Polar metabolites identified in Kunming mouse kidney by negative-mode reverse-phase LC-MS

Kidneys were taken from Kunming mice after 90 days of dietary exposure to contaminants that form when high-fat foods are heated: oxidized triacylglycerols, reactive aldehydes and 3-MCPD fatty acid esters, given singly or together, or a control diet. The list pools all diet groups. Polar extracts were profiled by reverse-phase LC-MS in negative ion mode, and features were annotated by matching to a metabolome database.

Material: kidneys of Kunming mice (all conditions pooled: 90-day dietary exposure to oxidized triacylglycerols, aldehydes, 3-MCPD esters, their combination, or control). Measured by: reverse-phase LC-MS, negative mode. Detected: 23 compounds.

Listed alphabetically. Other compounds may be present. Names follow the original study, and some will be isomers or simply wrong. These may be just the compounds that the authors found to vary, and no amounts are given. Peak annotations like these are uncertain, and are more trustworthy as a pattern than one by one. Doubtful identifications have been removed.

17-Hydroxypregnenolone sulfate
Adenine
Allantoin
Biotin
CAR 16:0
Creatinine
Cysteine-glutathione disulfide
Cystine
Deoxyuridine
Glycerophosphocholine
Homocitrulline
Indoxyl sulfate
Orotic acid
Orotidine
Pantothenic acid
Phosphoenolpyruvic acid
Phosphoethanolamine
Pyrophosphate
S-Sulfocysteine
Succinyladenosine
Taurine
Uric acid
Uridine

Renal osmolytes such as glycerophosphocholine and taurine appear, as do the purine breakdown products uric acid and allantoin, allantoin being the end product of purine catabolism in mice. The pyrimidine synthesis intermediate orotic acid and its related nucleoside orotidine were also annotated, along with indoxyl sulfate, a gut-derived compound cleared by the kidney. The study reports names only, so nothing here indicates how abundant each compound is.